Metabolites detected in the mature xylem of mature aspen (Populus tremula) stems by GC-MS

Mature aspen trees of one clone were sampled in midsummer, and frozen stem blocks were cut into serial tangential cryosections from the bark inward. Sections identified anatomically as mature xylem were profiled by gas chromatography–mass spectrometry after silylation. This zone covers the current season's wood, where fibres and vessels build and lignify secondary walls and then undergo programmed cell death.

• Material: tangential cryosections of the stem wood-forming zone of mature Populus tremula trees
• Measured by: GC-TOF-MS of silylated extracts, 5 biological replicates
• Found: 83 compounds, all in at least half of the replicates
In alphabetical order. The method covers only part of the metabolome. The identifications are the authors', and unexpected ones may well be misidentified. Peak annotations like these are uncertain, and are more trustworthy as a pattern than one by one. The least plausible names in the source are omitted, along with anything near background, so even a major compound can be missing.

• 1-Caffeoylquinic acid
• 2-Oxoglutaric acid
• 4-Hydroxybenzoic acid
• Adipic acid
• Alanine
• alpha-Linolenic acid
• alpha-Tocopherol
• AMP
• Arachidic acid
• Ascorbic acid
• Aspartic acid
• Benzoic acid
• beta-Sitosterol
• Catechin
• cis-Aconitic acid
• Citric acid
• Dehydroascorbic acid
• Ethanolamine
• Ferulic acid
• Fructose
• Fructose 6-phosphate
• Fumaric acid
• GABA
• Galactinol
• Galactonic acid
• Glucaric acid
• Gluconic acid
• Gluconolactone
• Glucose 6-phosphate
• Glutamic acid
• Glutamine
• Glutaric acid
• Glyceric acid
• Glycerol
• Glycerol 3-phosphate
• Glycine
• Glycolic acid
• Heptadecanoic acid
• Inositol 1-phosphate
• Isocitric acid
• Isoleucine
• Lactic acid
• Lauric acid
• Leucine
• Linoleic acid
• Maleic acid
• Malic acid
• Maltotriose
• myo-Inositol
• Nicotinic acid
• Nonanoic acid
• Oleic acid
• Ornithine
• Oxalic acid
• Palmitic acid
• Phenylalanine
• Phosphate
• Pipecolic acid
• Proline
• Putrescine
• Pyruvic acid
• Raffinose
• Rhamnose
• Salicin
• Salicyloylsalicin
• Sedoheptulose 7-phosphate
• Serine
• Shikimic acid
• Sinapyl alcohol
• Spermidine
• Squalene
• Stearic acid
• Succinic acid
• Sucrose
• Threonine
• trans-Aconitic acid
• Trehalose
• Tremulacin
• Tryptophan
• Uracil
• Urea
• Valine
• Xylulose 5-phosphate

Phenylpropanoid-related compounds such as shikimic acid, phenylalanine, ferulic acid, sinapyl alcohol and caffeoylquinic acid appear together with sugars, amino acids and organic acids. Many cells in this zone are dying or already dead, so the living cells that contribute metabolites are fewer, and ray cells make up a larger share of them.